**Diterpene glycosides in leaves of GGPPS-silenced versus wild-type Nicotiana attenuata**

Geranylgeranyl diphosphate synthase (GGPPS) makes the C20 precursor that geranyllinalool synthase turns into geranyllinalool. That compound is the backbone of the 17-hydroxygeranyllinalool diterpene glycosides (HGL-DTGs), the defence metabolites of Nicotiana attenuata. Leaves of 42-day-old plants from a stably RNAi-silenced line were compared with wild-type leaves.

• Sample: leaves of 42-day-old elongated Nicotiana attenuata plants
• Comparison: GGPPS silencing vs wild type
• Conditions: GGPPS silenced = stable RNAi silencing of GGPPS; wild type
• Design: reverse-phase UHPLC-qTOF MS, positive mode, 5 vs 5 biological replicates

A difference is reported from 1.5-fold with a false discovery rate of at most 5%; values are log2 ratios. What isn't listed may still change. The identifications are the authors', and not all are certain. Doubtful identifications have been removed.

Of 28 compounds tested, 1 was higher and 24 lower in “GGPPS silenced” than in “wild type”.

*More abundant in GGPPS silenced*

| molecule | log2 fold change | consistent replicates | q |
| --- | --- | --- | --- |
| Nicotianoside VIIIa | +0.7 | 5/5 | 0.002 |

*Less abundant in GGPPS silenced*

| name | log2 fold change | consistent replicates | q |
| --- | --- | --- | --- |
| Lyciumoside IV | -7.2 | 5/5 | 2e-12 |
| Nicotianoside Ic | -5.6 | 5/5 | 3e-10 |
| Nicotianoside Ib | -5.4 | 5/5 | 7e-13 |
| Nicotianoside Ia | -5.3 | 5/5 | 8e-13 |
| Nicotianoside IId | -5.2 | 5/5 | 3e-10 |
| Nicotianoside IIc | -5.1 | 5/5 | 2e-12 |
| Nicotianoside IIa | -4.4 | 4/4 | 5e-09 |
| Nicotianoside III | -4.2 | 5/5 | 5e-09 |
| Nicotianoside IV | -3.3 | 5/5 | 5e-09 |
| Nicotianoside IIb | -3.2 | 5/5 | 1e-10 |
| Nicotianoside XIIb | -3.2 | 5/5 | 1e-10 |
| Nicotianoside XIIc | -3.0 | 5/5 | 3e-10 |
| Nicotianoside V | -2.7 | 5/5 | 3e-08 |
| Attenoside | -2.6 | 5/5 | 6e-07 |
| Nicotianoside XIIa | -2.1 | 5/5 | 1e-08 |
| Nicotianoside VIb | -1.8 | 5/5 | 1e-06 |
| Nicotianoside XIIIe | -1.8 | 5/5 | 4e-07 |
| Nicotianoside XIIIb | -1.6 | 5/5 | 6e-06 |
| Nicotianoside VIa | -1.5 | 5/5 | 5e-06 |
| Nicotianoside XIIIc | -1.4 | 5/5 | 7e-05 |
| Nicotianoside VIIc | -1.3 | 5/5 | 0.0003 |
| Nicotianoside XIIId | -1.2 | 5/5 | 0.0004 |
| Nicotianoside XIIIf | -1.1 | 5/5 | 0.0001 |
| Nicotianoside VIIb | -0.8 | 5/5 | 0.0004 |

Almost every detected HGL-DTG is lower in the silenced plants. Lyciumoside IV falls most strongly, and most of the nicotianoside I and II series drop by about 20- to 50-fold. The comparison rests on a single transgenic line measured against wild type.